**PG 15:0_15:0**

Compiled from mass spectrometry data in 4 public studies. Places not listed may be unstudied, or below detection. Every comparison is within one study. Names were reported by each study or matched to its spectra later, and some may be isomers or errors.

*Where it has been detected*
cultured cells (Bacillus siamensis) | 1 study
saliva (Homo sapiens) | 1 study

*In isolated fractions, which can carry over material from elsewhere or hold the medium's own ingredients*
cultured cells, extracellular vesicles (Bacillus subtilis) | 1 study
synthetic bacterial community culture, culture medium (microbial community) | 1 study